## Metabolites of bumblebee (Bombus terrestris) worker haemolymph, negative-mode LC-MS

Haemolymph, the open-circulatory fluid of insects, was collected from an incision at the base of the head of adult Bombus terrestris workers kept for nine days on pollen and plain sucrose solution. Each sample pooled the haemolymph of 11–14 bees from one colony. Untargeted reverse-phase LC-MS/MS in negative ion mode was used.

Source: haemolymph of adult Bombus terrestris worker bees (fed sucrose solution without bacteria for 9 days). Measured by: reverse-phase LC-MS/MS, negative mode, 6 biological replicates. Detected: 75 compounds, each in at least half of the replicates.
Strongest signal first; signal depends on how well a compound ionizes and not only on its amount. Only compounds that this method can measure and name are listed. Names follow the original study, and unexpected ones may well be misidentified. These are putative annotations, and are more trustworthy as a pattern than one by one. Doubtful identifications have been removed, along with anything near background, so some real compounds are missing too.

- Tyrosine
- Proline
- Malic acid
- 2-Oxoglutaric acid
- Citric acid
- Succinic acid
- 5-Aminopentanoic acid
- Phosphoethanolamine
- 3-Aminoisobutyric acid
- Stearic acid
- Hypoxanthine
- Glycerol 3-phosphate
- 2-Hydroxyglutaric acid
- Threonine
- Thr-Leu
- 3-Hydroxy-3-methylglutaric acid
- Uric acid
- N-Acetylglucosamine 1-phosphate
- Methionine sulfoxide
- 2-Oxobutanoic acid
- Histidine
- Cytidine
- LPE 18:3
- Phosphate
- 2-Isopropylmalic acid
- Arginine
- AMP
- Aspartic acid
- Asparagine
- Serine
- Taurine
- Glucose
- LPI 18:1
- alpha-Linolenic acid
- LPS 18:1
- Cer 14:1;O2/22:0
- LPE 18:2
- Adenylosuccinic acid
- Kynurenine
- LPC 18:2
- GABA
- Guanosine
- LPI 18:2
- 2-Aminoadipic acid
- 4-Hydroxyphenyllactic acid
- LPE 18:0
- S-Adenosylhomocysteine
- Ornithine
- Glyceric acid
- Ala-Leu
- Biotin
- Lysine
- UDP-glucuronic acid
- LPC 18:1
- ADP
- LPA 18:1
- LPC 16:0
- Dihydroxyacetone phosphate
- Indolelactic acid
- Uracil
- N-Acetylhistamine
- Trehalose
- LPG 18:1
- dAMP
- LPE 16:1
- FAD
- Uridine
- LPI 18:0
- Asp-Phe
- Arachidic acid
- LPS 18:2
- LPI 16:0
- Riboflavin
- Ala-Trp
- 3,4-Dihydroxyphenylacetic acid

Tyrosine and proline dominate. Insects store tyrosine in haemolymph for cuticle tanning, and bees burn proline as a flight fuel. Tricarboxylic acid cycle intermediates follow, among them malate, 2-oxoglutarate, citrate and succinate.